## Metabolites identified in rat serum by positive-mode HILIC LC-MS/MS in a diet and isoproterenol myocardial ischemia study

Sprague-Dawley rats were kept on a normal diet as controls or fed a high-fat diet, then given isoproterenol to induce myocardial ischemic injury; some of the diet-plus-isoproterenol rats were also treated with Zadi-5. Serum from abdominal aortic blood was analysed by untargeted HILIC LC-MS/MS in positive ion mode. Zadi-5 is a traditional Mongolian preparation of five herbs, and isoproterenol is a beta-adrenergic agonist widely used to model cardiac injury in rodents.

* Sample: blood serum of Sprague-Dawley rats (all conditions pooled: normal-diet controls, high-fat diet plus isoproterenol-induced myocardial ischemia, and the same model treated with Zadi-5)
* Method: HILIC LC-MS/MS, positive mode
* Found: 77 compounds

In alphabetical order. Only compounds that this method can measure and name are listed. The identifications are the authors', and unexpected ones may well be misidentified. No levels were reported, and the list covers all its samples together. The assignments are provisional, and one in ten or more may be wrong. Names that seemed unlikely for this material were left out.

1-Methylhistidine; 2-Methylbutyrylcarnitine; 3-Hydroxyisovalerylcarnitine; 3-Methylglutarylcarnitine; 3-Methylhistidine; 4-Guanidinobutanoic acid; Adenosine; ADMA; Ala-Leu; Anserine; Anthranilic acid.
Arginine; Asparagine; CAR 12:0; CAR 14:0; CAR 14:1; CAR 16:0; CAR 16:1; CAR 18:1; CAR 18:2; CAR 2:0; CAR 3:0.
CAR 4:0; CAR 6:0; CAR 8:0; Carnitine; Cer 18:1;O2/16:0; Cer 18:1;O2/22:0; Cholesterol; Cholic acid; Creatinine; Cystine; Cytidine.
Deoxycarnitine; Dimethylglycine; GABA; gamma-Glu-Ala; Glutamic acid; Glutamine; Glycerophosphocholine; Glycine; Guanidoacetic acid; Histidine; Kynurenic acid.
LPC 14:0; LPC 18:2; LPC 20:3; LPC 20:4; LPE 16:0; LPE 18:0; Methionine; N-Acetylarginine; N1-Methyl-2-pyridone-5-carboxamide; N6-Acetyllysine; Nicotinamide.
Ornithine; PC 16:0_16:0; PC 16:0_22:4; PC 16:0_22:5; PC 16:0_22:6; PC 18:1_22:5; Phenylacetylglycine; Phenylalanine; Pipecolic acid; Pro-Hyp; Pyroglutamic acid.
S1P; Serine; SM 18:1;O2/14:0; SM 18:1;O2/20:0; SM 18:1;O2/24:0; Sphinganine; Tauroursodeoxycholic acid; Thiamine; Trimethylamine N-oxide; Tryptophan; Valine.

An acylcarnitine series from acetylcarnitine (CAR 2:0) through long-chain species such as CAR 16:0 and CAR 18:2 was identified, along with phosphatidylcholines, lysophospholipids, sphingomyelins and ceramides. Glutamine, glutamic acid and ornithine, three of the glutamine–glutamate pathway compounds the study focuses on, are among the identifications. Trimethylamine N-oxide and phenylacetylglycine, which depend partly on gut bacteria, were also detected.